Metabolites identified in mouse plasma by HILIC LC-MS in positive ion mode

Female CD-1 nude mice, either healthy or bearing MDA-MB-468 human breast cancer xenografts treated with oral cyclophosphamide, were fed a control diet or a ketogenic diet rich in long- and medium-chain fats. Plasma was collected at the end of the feeding period. The compounds listed were detected by hydrophilic interaction chromatography, which retains polar molecules, and are reported for all groups together.

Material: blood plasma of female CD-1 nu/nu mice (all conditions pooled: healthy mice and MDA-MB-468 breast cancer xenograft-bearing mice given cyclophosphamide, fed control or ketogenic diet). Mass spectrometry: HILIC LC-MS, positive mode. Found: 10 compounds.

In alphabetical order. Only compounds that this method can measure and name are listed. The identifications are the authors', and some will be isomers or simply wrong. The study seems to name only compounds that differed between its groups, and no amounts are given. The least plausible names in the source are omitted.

2-Aminoadipic acid; Alanine; CAR 18:0; CAR 6:0;DC; Citrulline; Dimethylglycine; Pantothenic acid; Proline; Serine; Tyrosine.

Amino acids such as serine, alanine, proline and tyrosine make up much of the list, as expected for this type of chromatography. Two acylcarnitines were also detected: stearoylcarnitine (CAR 18:0) and a dicarboxylic C6 carnitine consistent with adipoylcarnitine (CAR 6:0;DC). Acylcarnitines carry fatty acids into mitochondria for beta-oxidation.